## Caecal metabolites in female juvenile BALB/c mice with LPS plus ovalbumin airway inflammation versus PBS controls (LC-MS, negative mode)

Juvenile female BALB/c mice were exposed to ovalbumin together with bacterial lipopolysaccharide (LPS) to induce allergic-type airway inflammation, while controls received PBS. Caecal contents were collected at the end of the protocol to examine how lung inflammation relates to gut metabolism, the so-called gut-lung axis. Metabolites were profiled by untargeted reverse-phase LC-MS in negative ion mode.

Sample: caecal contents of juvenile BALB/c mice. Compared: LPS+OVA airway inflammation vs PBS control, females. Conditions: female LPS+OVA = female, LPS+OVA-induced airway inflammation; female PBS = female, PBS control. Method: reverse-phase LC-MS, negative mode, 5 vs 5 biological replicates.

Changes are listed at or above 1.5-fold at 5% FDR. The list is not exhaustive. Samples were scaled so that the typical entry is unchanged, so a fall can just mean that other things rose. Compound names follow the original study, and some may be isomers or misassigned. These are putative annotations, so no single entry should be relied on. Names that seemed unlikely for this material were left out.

Of 125 compounds compared, 9 were higher and 5 lower in “female LPS+OVA” than in “female PBS”.

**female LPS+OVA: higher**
Taurohyodeoxycholic acid: 5.7×, 5/5 agree, q=0.01; Tauroursodeoxycholic acid: 4.5×, 5/5 agree, q=0.01; Glu-Leu: 3.3×, 5/5 agree, q=0.003; Ile-Val: 2.8×, 5/5 agree, q=0.01; Trp-Leu: 2.5×, 5/5 agree, q=0.02; Ketoleucine: 2.5×, 5/5 agree, q=0.01; Glu-Phe: 2.5×, 5/5 agree, q=0.01; Hyp-Pro: 2.2×, 5/5 agree, q=0.04; Trp-Ala: 2.2×, 5/5 agree, q=0.04.

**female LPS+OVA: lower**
Indolelactic acid: 13×, 5/5 agree, q=0.003; LPE 15:0: 4.5×, 5/5 agree, q=0.01; Fructose: 3.3×, 5/5 agree, q=0.003; Malic acid: 2.8×, 5/5 agree, q=0.03; Ribose: 2.6×, 5/5 agree, q=0.01.

The taurine-conjugated bile acids taurohyodeoxycholic and tauroursodeoxycholic acid are higher after LPS plus ovalbumin, together with several dipeptides. Indolelactic acid, a microbial tryptophan product, shows the largest drop, with fructose, ribose and malic acid also lower. Males given the same treatment show a similar shift, which argues for a treatment effect rather than a chance difference between groups.